## Lipid changes in mouse embryonic fibroblasts treated with the ACC inhibitor TOFA (negative ion mode)

SV40 large T-immortalized mouse embryonic fibroblasts were treated for 8 h with 25 µM TOFA or with DMSO vehicle, and lipids were analysed by reversed-phase LC-MS in negative ion mode. TOFA inhibits acetyl-CoA carboxylase, which produces the malonyl-CoA used to build and elongate fatty acids, and so mimics one downstream effect of AMPK activation.

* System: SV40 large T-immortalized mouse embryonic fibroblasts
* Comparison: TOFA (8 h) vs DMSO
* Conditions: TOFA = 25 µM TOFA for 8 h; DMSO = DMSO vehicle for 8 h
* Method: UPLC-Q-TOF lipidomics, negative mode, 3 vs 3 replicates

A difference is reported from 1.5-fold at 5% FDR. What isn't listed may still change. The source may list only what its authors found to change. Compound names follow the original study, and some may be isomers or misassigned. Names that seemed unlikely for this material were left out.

Of 62 compounds tested, 13 were higher and 25 lower in “TOFA” than in “DMSO”.

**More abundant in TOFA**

| Molecule | Fold change | q |
| --- | --- | --- |
| LPC 20:4 | 4.1× | 0.0001 |
| LPC 18:1 | 3.3× | 2e-05 |
| LPE 16:0 | 3.1× | 0.0001 |
| LPE 18:0 | 2.9× | 0.0001 |
| LPC 16:0 | 2.9× | 0.0001 |
| LPC 18:0 | 2.8× | 0.0001 |
| PI 18:0_22:6 | 2.6× | 0.0001 |
| LPE 18:1 | 2.2× | 0.002 |
| PI 18:1_22:5 | 2.1× | 0.0002 |
| PI 18:0_22:5 | 2.1× | 0.0002 |
| PI 18:1_22:6 | 2.1× | 0.0001 |
| PC 18:1_22:6 | 1.7× | 0.0004 |
| PC 16:0_22:5 | 1.7× | 0.001 |

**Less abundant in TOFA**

| Molecule | Fold change | q |
| --- | --- | --- |
| PI 16:0_20:5 | 3.6× | 0.0001 |
| PC 14:0_16:0 | 3.3× | 0.001 |
| PE O-18:0_16:1 | 2.7× | 0.0001 |
| PE 34:2 | 2.6× | 0.0004 |
| PG 18:1_20:4 | 2.5× | 0.0001 |
| Cer 18:1;O2/24:1 | 2.3× | 0.0001 |
| FA 16:1 | 2.3× | 0.001 |
| PG 16:0_18:1 | 2.1× | 0.0002 |
| PC 16:0_16:0 | 2.1× | 0.0002 |
| PE P-16:0_22:6 | 2.1× | 0.0001 |
| PI 16:0_20:4 | 2× | 0.0001 |
| PE P-18:1_22:6 | 1.9× | 0.0001 |
| Myristic acid | 1.8× | 0.0004 |
| PE P-18:0_22:6 | 1.8× | 0.0001 |
| PI 18:2_20:4 | 1.8× | 0.0006 |
| Cer 18:1;O2/24:0 | 1.7× | 0.02 |
| PE 16:0_22:6 | 1.7× | 0.002 |
| PE 18:0_18:2 | 1.7× | 0.0002 |
| PE 18:1_22:6 | 1.7× | 0.0002 |
| FA 22:4 | 1.6× | 0.04 |
| HexCer 18:1;O2/24:1 | 1.6× | 0.0004 |
| PE P-18:1_22:4 | 1.6× | 0.0003 |
| Cer 18:2;O2/16:0 | 1.5× | 0.0005 |
| Cer 18:1;O2/14:0 | 1.5× | 0.001 |
| PG 18:1_22:5 | 1.5× | 0.005 |

Lysophospholipids (LPC 16:0, 18:0, 18:1 and 20:4; LPE 16:0, 18:0 and 18:1) rise about 2- to 4-fold, as do phosphatidylinositols carrying 22:5 or 22:6. Products of de novo lipogenesis decrease, including myristic acid, FA 16:1 and the saturated species PC 14:0_16:0 and PC 16:0_16:0, along with several ceramides and plasmalogen PEs.